Title: Metabolite changes in leaves of the Arabidopsis cdk8 mutant 24 h after Pseudomonas syringae infection

CDK8 is the kinase of the Mediator kinase module, which associates reversibly with the core Mediator co-regulator and modulates transcription by RNA polymerase II. Leaves of 5-week-old cdk8 T-DNA mutant plants were infiltrated with Pseudomonas syringae pv. tomato DC3000 or with MgCl2 buffer and sampled one day later for positive-mode reverse-phase LC-MS.

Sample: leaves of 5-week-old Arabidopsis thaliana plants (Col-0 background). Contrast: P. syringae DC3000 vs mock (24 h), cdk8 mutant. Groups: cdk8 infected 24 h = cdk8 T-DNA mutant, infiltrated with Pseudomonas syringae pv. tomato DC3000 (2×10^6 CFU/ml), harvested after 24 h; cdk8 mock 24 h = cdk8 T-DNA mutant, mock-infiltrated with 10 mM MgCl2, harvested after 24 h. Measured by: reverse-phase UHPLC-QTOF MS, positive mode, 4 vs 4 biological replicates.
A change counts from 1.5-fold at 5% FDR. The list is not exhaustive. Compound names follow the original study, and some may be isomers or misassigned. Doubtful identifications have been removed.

Of 44 compounds compared, 12 were higher and 2 lower in “cdk8 infected 24 h” than in “cdk8 mock 24 h”.

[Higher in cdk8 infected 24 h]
Pipecolic acid: 7x, 4/4 agree; Jasmonoylisoleucine: 3.6x, 4/4 agree; LPE 16:0: 3.3x, 4/4 agree; LPC 16:0: 2.9x, 4/4 agree; Tryptophan: 2.8x, 4/4 agree; Phenylalanine: 2.5x, 4/4 agree; LPC 18:1: 2.3x, 4/4 agree; LPC 18:0: 2.1x, 4/4 agree; LPE 18:2: 2.1x, 4/4 agree.
Methionine: 2.1x, 4/4 agree; Leucine: 1.7x, 4/4 agree; Tyrosine: 1.6x, 4/4 agree.

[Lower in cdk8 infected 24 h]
Guanosine: 1.8x, 4/4 agree; Xanthine: 1.6x, 4/4 agree.

Pipecolic acid rises 7-fold and jasmonoyl-isoleucine 3.6-fold, pointing to early activation of both the pipecolate and jasmonate branches of defence signalling. Lysophosphatidylethanolamine and lysophosphatidylcholine species and several amino acids also increase. Guanosine and xanthine decline.